== Small molecules in plasma of female C57BL/6 mice on a normal diet, negative-mode LC-MS ==

Blood plasma was collected from adult female C57BL/6 mice kept on a standard, adenine-free diet for six weeks, as the control group in a study of adenine-induced chronic kidney disease. Metabolites were extracted with methanol and profiled by untargeted reverse-phase LC-MS in negative ion mode, with identities assigned by spectral library matching.

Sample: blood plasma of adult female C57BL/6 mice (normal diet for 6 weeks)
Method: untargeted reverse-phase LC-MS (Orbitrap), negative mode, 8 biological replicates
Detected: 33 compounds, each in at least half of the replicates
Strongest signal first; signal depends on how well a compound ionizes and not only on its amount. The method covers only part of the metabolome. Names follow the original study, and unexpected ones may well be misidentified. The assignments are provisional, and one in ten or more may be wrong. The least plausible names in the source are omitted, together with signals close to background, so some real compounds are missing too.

Sulfate; Succinic acid; Tryptophan; 3-Methyl-2-oxobutanoic acid; Malic acid; Phosphate; Taurine; Uric acid; Phenylacetic acid; Glutamine; Pyroglutamic acid.
2-Oxoadipic acid; Allantoin; Benzoic acid; Fumaric acid; Glyceric acid; Palmitic acid; Isoleucine; Kynurenic acid; Ornithine; Oleic acid; Phenylalanine.
Linoleic acid; Indole-3-acetic acid; 4-Hydroxyphenylacetic acid; Citrulline; 4-Hydroxybenzoic acid; Tyrosine; Pyruvic acid; Stearic acid; Ascorbic acid; Xanthine; Glucopyranose.

Sulfate gives by far the strongest signal, followed by organic acids such as succinic and malic acid, and by tryptophan. Signal in untargeted negative-mode LC-MS depends strongly on how well each compound ionizes, so the ranking reflects detectability as well as amount.